# Metabolites of Manchurian walnut embryos at 90 versus 30 days after pollination

Embryos of developing Manchurian walnut (Juglans mandshurica) fruit were compared between 30 days after pollination, before kernel hardening, and 90 days, late in fruit development. Walnut embryos accumulate abundant storage lipids rich in unsaturated fatty acids as they mature. Metabolites were quantified with a widely targeted LC-MS/MS panel run in multiple reaction monitoring mode.

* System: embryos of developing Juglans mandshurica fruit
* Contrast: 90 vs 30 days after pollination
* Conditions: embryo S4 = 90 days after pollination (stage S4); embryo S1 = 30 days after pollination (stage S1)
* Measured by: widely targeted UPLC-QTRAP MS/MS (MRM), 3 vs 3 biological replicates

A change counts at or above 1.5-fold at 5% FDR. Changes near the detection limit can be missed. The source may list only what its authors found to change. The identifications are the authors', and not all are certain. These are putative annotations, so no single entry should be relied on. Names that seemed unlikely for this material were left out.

Of 115 compounds tested, 13 were higher and 53 lower in “embryo S4” than in “embryo S1”.

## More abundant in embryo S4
* Glycerophosphocholine: 180x, 3/3 agree, q=2e-05
* Stachyose: 100x, 3/3 agree, q=2e-06
* Raffinose: 36x, 3/3 agree, q=6e-05
* LPC 18:0: 11x, 3/3 agree, q=0.0005
* Glycine: 8.9x, 3/3 agree, q=0.0003
* Nicotianamine: 8.3x, 2/2 agree, q=0.003
* Uracil: 6.3x, 3/3 agree, q=0.0002
* Malonic acid: 5.8x, 3/3 agree, q=0.0009
* Asparagine: 5.7x, 3/3 agree, q=0.002
* Threonine: 4.3x, 3/3 agree, q=0.002
* Homoserine: 3.7x, 3/3 agree, q=0.003
* 9,10,13-TriHOME: 3.3x, 3/3 agree, q=0.01

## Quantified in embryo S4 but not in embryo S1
* Glycerophosphoinositol: 3/3 replicates

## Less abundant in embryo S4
* 5-p-Coumaroylquinic acid: 470x, 3/3 agree, q=1e-06
* 3-O-p-Coumaroylquinic acid: 240x, 3/3 agree, q=3e-06
* Arginine: 150x, 3/3 agree, q=0.0008
* Riboflavin: 110x, 3/3 agree, q=2e-05
* Succinic acid: 92x, 3/3 agree, q=1e-05
* Cryptochlorogenic acid: 91x, 3/3 agree, q=3e-06
* Glucose: 89x, 3/3 agree, q=3e-05
* Chlorogenic acid: 86x, 3/3 agree, q=4e-06
* Citric acid: 72x, 3/3 agree, q=5e-05
* Fructose: 54x, 3/3 agree, q=2e-05
* Guanine: 48x, 3/3 agree, q=2e-05
* Isocitric acid: 45x, 3/3 agree, q=4e-05
* Ferulic acid: 34x, 3/3 agree, q=3e-05
* Quinic acid: 33x, 3/3 agree, q=4e-05
* 4-Hydroxybenzoic acid glucoside: 30x, 2/2 agree, q=0.0001
* Caffeic acid: 30x, 3/3 agree, q=3e-05
* Gluconic acid: 28x, 3/3 agree, q=2e-05
* Galacturonic acid: 26x, 3/3 agree, q=2e-05
* Ribose: 23x, 3/3 agree, q=6e-05
* Glucuronic acid: 20x, 3/3 agree, q=6e-05
* Pyridoxine: 15x, 3/3 agree, q=0.0007
* 1-O-Galloyl-4,6-HHDP-glucose: 13x, 3/3 agree, q=0.003
* Arabinose: 13x, 3/3 agree, q=0.0002
* Cytidine: 13x, 3/3 agree, q=0.0007
* Guanosine: 13x, 3/3 agree, q=6e-05
* Phytosphingosine: 9.7x, 3/3 agree, q=7e-05
* Adenine: 8.2x, 3/3 agree, q=0.0007
* Adenosine: 7.6x, 3/3 agree, q=0.0001
* Asp-Phe: 6.5x, 3/3 agree, q=0.0007
* Deoxycytidine: 6.5x, 3/3 agree, q=0.0003
* Nicotinamide: 5.9x, 3/3 agree, q=0.002
* Shikimic acid: 5.7x, 2/2 agree, q=0.002
* 2'-Deoxyinosine: 4.6x, 3/3 agree, q=0.0002
* Aspartic acid: 4.5x, 3/3 agree, q=0.003
* Deoxyadenosine: 4.4x, 3/3 agree, q=0.0007
* UDP-glucose: 4.2x, 3/3 agree, q=0.03
* Glutamine: 3.8x, 3/3 agree, q=0.05
* Valine: 3.7x, 3/3 agree, q=0.006
* Pro-Leu: 3.7x, 3/3 agree, q=0.004
* S-Adenosylhomocysteine: 3.6x, 2/2 agree, q=0.02
* Proline: 3.6x, 3/3 agree, q=0.01
* Lysine: 3.4x, 3/3 agree, q=0.009
* Glucose 6-phosphate: 3x, 3/3 agree, q=0.02
* Pantothenic acid: 2.8x, 3/3 agree, q=0.01
* MG 18:1: 2.6x, 3/3 agree, q=0.03
* Fumaric acid: 2.4x, 3/3 agree, q=0.02
* LPE 18:2: 2.1x, 3/3 agree, q=0.01
* Uridine: 2x, 3/3 agree, q=0.04
* 1-O-Caffeoylglucose: 2x, 3/3 agree, q=0.05
* Pyridoxal: 1.8x, 3/3 agree, q=0.05
* Val-Phe: 1.7x, 3/3 agree, q=0.03

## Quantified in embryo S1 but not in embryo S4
* Dihydroxyacetone phosphate: 3/3 replicates
* UDP: 3/3 replicates

The late embryo is marked by much higher stachyose, raffinose and glycerophosphocholine. Free hexoses (glucose, fructose), TCA-cycle acids (citric, isocitric, succinic), arginine and hydroxycinnamoylquinic acids are sharply lower. Many nucleosides and nucleobases also decline.